# Metabolites of Oldenlandia corymbosa fruits (negative-mode targeted LC-MS/MS)

This sample covers fruits of Oldenlandia corymbosa, a herb of the Rubiaceae closely related to the traditional Chinese medicinal plant Oldenlandia diffusa. Plants were grown together in one nursery and harvested during flowering, with each sample pooled from several plants. Freeze-dried tissue was extracted in 70% methanol and profiled by widely targeted MRM LC-MS/MS in negative ion mode.

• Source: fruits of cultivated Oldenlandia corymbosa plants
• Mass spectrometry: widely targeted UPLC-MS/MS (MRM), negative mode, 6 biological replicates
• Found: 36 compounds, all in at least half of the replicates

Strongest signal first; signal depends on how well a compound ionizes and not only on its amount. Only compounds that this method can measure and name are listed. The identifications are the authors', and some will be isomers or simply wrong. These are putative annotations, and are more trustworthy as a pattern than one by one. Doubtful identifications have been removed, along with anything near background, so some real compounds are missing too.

name	detected in
Isochlorogenic acid B	6/6
Asperulosidic acid	6/6
Deacetylasperulosidic acid	6/6
Deacetylasperuloside	6/6
Ursolic acid (tentative)	6/6
Caffeic acid	6/6
Cryptochlorogenic acid	6/6
Coumaroylquinic acid	6/6
4-Hydroxybenzoic acid	6/6
1-(4-Hydroxybenzoyl)glucose	6/6
Rubiadin	6/6
Isoquercitrin	6/6
1-O-p-Coumaroyl-beta-D-glucose	5/6
4-Hydroxybenzoic acid glucoside	6/6
Rutin	6/6
1-Caffeoyl-beta-D-glucose (tentative)	6/6
2-Hydroxy-3-methylanthraquinone	6/6
10-O-Caffeoylgeniposidic acid	6/6
1-O-Vanilloylglucose	6/6
Monotropein	6/6
Quinolinic acid	6/6
Protocatechuic acid (tentative)	6/6
4-Hydroxybenzaldehyde	6/6
Loganic acid	6/6
6-O-p-Coumaroylscandoside methyl ester	6/6
Phosphoethanolamine	6/6
5-p-Coumaroylquinic acid	6/6
Geniposidic acid	6/6
Phenylacetic acid	6/6
Kaempferol 3-sophoroside	6/6
Sinapic acid	6/6
Hedyotisol B (tentative)	6/6
Hedyotisol A (tentative)	6/6
Asperulosidic acid methyl ester	6/6
Syringic acid	6/6
10-O-p-Coumaroylgeniposidic acid	6/6

A dicaffeoylquinic acid (isochlorogenic acid B) gives the strongest signal, followed by the iridoid glycosides asperulosidic and deacetylasperulosidic acid. Anthraquinones such as rubiadin and 2-hydroxy-3-methylanthraquinone, characteristic of the Rubiaceae, appear at lower levels. Ion response differs between compounds, so the order reflects signal rather than quantity.